# Metabolites detected in mouse colonic contents by untargeted LC-MS

Colonic contents were collected from ApoE-deficient mice, a standard model of atherosclerosis, and from control mice. Some of the mice received a strain of Limosilactobacillus reuteri that makes large amounts of indole-3-lactic acid, a microbial product of tryptophan. Metabolites were extracted with methanol/acetonitrile and identified by reverse-phase LC-MS/MS in both ionization modes. This list pools all groups and gives names only, without amounts.

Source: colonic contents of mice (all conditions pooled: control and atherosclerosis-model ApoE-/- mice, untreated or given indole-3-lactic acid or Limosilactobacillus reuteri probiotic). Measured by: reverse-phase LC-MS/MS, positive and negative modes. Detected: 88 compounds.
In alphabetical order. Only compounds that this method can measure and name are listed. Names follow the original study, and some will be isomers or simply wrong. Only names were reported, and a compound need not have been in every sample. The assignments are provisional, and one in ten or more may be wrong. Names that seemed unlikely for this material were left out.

- 12,13-DiHOME
- 13-HODE
- 3-Aminoisobutyric acid
- 3-Hydroxybutyric acid
- 4-Pyridoxic acid
- 5'-Methylthioadenosine
- 5-Hydroxyindoleacetic acid
- 9,10-DiHOME
- Acetylglycine
- Adrenic acid
- Arachidic acid
- Arachidonic acid
- Arginine
- Asp-Phe
- Azelaic acid
- Behenic acid
- beta-Muricholic acid
- Betaine
- Bilirubin
- CAR 10:0
- CAR 16:0
- CAR 2:0
- CAR 3:0
- CAR 6:0
- Carnitine
- Cholic acid
- Choline
- Citric acid
- Creatine
- Cytidine
- Deoxycholic acid
- Deoxyuridine
- Dihomo-gamma-linolenic acid
- Docosahexaenoic acid
- Docosapentaenoic acid
- EPA
- FA 16:1
- FA 20:1
- FA 20:2
- FA 22:5
- Glutamic acid
- Glutamine
- Gly-Leu
- Glyceric acid
- Hippuric acid
- Histidine
- Indoleacrylic acid
- Indolelactic acid
- Kynurenic acid
- Lactic acid
- Leu-Pro
- Linoleic acid
- Linolenic acid
- Lysine
- Malic acid
- Mannose
- Methionine
- MG 18:2
- N-Acetylalanine
- Nicotinamide
- Oleic acid
- Ornithine
- Pantothenic acid
- Pentadecanoic acid
- Phenylacetylglycine
- Phenylalanine
- Phenyllactic acid
- Pro-Leu
- Proline
- Pyroglutamic acid
- Pyruvic acid
- Sphinganine
- Sphingosine
- Stearic acid
- Taurine
- Taurocholic acid
- Threonine
- Thymidine
- Thymine
- Tyrosine
- Uracil
- Uric acid
- Uridine
- Val-Phe
- Val-Pro
- Valine
- Xanthine
- Xanthosine

Host-derived and bacterially modified bile acids appear together: taurocholic and cholic acid alongside deoxycholic acid, a secondary bile acid formed by gut bacteria, and beta-muricholic acid, which is typical of mice. Aromatic amino acid products of microbial metabolism are also present, including indolelactic, indoleacrylic and phenyllactic acid and phenylacetylglycine. The list also includes many free fatty acids and linoleate-derived oxylipins such as 13-HODE and the DiHOMEs.